TG 18:2_32:0

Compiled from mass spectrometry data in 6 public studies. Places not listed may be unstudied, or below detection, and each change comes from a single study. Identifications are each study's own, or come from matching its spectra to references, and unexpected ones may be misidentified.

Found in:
- N/TERT-1 cells (Homo sapiens); 1 study
- 786-O xenograft tumor (Homo sapiens with Mus musculus); 1 study
- blood serum (Homo sapiens); 1 study
- blood plasma (Homo sapiens); 1 study
- breast cancer cell lines (Homo sapiens); 1 study
- EO771 cells (Mus musculus); 1 study

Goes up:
- acute COVID-19 (at hospital admission) vs healthy controls [EDTA blood plasma of adults]: 1.6-fold (n=28)
- 6 months after COVID-19 hospitalization vs healthy controls [EDTA blood plasma of adults]: 1.6-fold (n=28)